== TG 15:0_16:0_16:0 ==

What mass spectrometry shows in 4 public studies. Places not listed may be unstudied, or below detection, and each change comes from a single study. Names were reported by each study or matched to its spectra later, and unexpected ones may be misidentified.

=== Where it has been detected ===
* blood serum (Homo sapiens); 1 study
* HepG2 cells (Homo sapiens); 1 study
* milk (Mus musculus); 1 study
* retina (Mus musculus); 1 study

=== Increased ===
* palmitate (0.25 mM, 24 h) vs untreated, in human HepG2 hepatoma cells: 3.1x (n=3)